Small molecules in cerebrospinal fluid of seropositive, parasite-negative people from a sleeping sickness focus (HILIC LC-MS, negative ion mode)

Cerebrospinal fluid was collected by lumbar puncture from residents of a Trypanosoma brucei gambiense endemic area in Angola. They reacted in serological screening for sleeping sickness, but no parasites were found in any body fluid. Samples were stored frozen for several years, extracted in chloroform/methanol/water and profiled by untargeted hydrophilic-interaction LC-MS in negative ion mode. Names are putative annotations based on accurate mass, and in some cases on retention time or fragmentation.

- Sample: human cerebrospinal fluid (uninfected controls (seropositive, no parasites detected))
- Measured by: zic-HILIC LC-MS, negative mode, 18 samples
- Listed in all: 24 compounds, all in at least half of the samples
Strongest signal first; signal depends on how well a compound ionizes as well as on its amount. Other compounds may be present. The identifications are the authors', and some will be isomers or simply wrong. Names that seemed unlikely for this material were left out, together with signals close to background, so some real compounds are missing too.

- Glutamine
- Pyroglutamic acid
- Uric acid
- Xanthine
- Ketoleucine
- Creatine
- Pseudouridine
- Taurine
- Hypoxanthine
- 3-Methyl-2-oxobutanoic acid
- Arginine
- Threonine
- Acetylglycine
- N-Acetylalanine
- Histidine
- N-Acetylaspartic acid
- Serine
- 2-Hydroxyisocaproic acid
- Inosine
- Asparagine
- Alanine
- N-Acetylglutamine
- Phenylalanine
- Phenol sulfate

Glutamine dominates the signal. Pyroglutamic acid can partly form from glutamine by cyclization during handling or in the ion source. Purines (uric acid, xanthine, hypoxanthine, inosine), branched-chain keto acids and the brain-derived N-acetylaspartic acid are also prominent.